## Shoot polar metabolites of Lotus uliginosus var. LE G27 under gradual NaCl stress

Lotus uliginosus (greater bird's-foot trefoil) is a forage legume of wet soils. Plants were grown in soil and irrigated with nutrient solution whose NaCl was raised stepwise to 150 mM from day 8, and control plants received no added salt. Whole shoots were harvested at 32 days, and their polar metabolites were measured by GC-MS.

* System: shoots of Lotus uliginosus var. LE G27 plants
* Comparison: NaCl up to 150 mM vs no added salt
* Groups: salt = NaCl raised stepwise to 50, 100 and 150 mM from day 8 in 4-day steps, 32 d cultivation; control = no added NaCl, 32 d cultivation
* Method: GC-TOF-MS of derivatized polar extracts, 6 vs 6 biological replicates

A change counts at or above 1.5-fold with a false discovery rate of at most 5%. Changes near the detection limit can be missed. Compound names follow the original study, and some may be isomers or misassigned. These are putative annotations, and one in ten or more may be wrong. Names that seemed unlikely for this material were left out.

Of 44 compounds tested, 9 were higher and 11 lower in “salt” than in “control”.

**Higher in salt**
name	fold	consistent_replicates	q
Pinitol	21-fold	6/6	3e-07
Serine	9.3-fold	6/6	3e-07
4-O-Methyl-myo-inositol	4-fold	6/6	1e-05
myo-Inositol	3-fold	6/6	3e-05
Glucaric acid	2-fold	6/6	0.002
Galactaric acid	1.9-fold	6/6	0.02
Threonine	1.8-fold	6/6	0.002
Glutamic acid	1.7-fold	6/6	0.03

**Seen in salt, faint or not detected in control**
molecule	replicates_detected
Glycerophosphoglycerol	6/6

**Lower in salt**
name	fold	consistent_replicates	q
Malonic acid	12-fold	6/6	7e-05
Fumaric acid	3-fold	6/6	0.0003
Fructose	2.6-fold	6/6	0.002
Putrescine	2.3-fold	6/6	6e-05
Threonic acid	2.3-fold	6/6	0.01
Citramalic acid	2-fold	6/6	0.003
Galactinol	1.8-fold	4/5	0.04
beta-Alanine	1.7-fold	6/6	0.009
2-Isopropylmalic acid	1.6-fold	6/6	0.03
Glucose	1.5-fold	6/6	0.02
4-Hydroxycinnamic acid	1.5-fold	6/6	0.05

Pinitol rises about twentyfold, together with 4-O-methyl-myo-inositol and myo-inositol, so myo-inositol and its methylated derivatives are prominent among the increases. Serine also rises about ninefold. Malonic acid falls about twelvefold, and fumaric acid and fructose are also lower.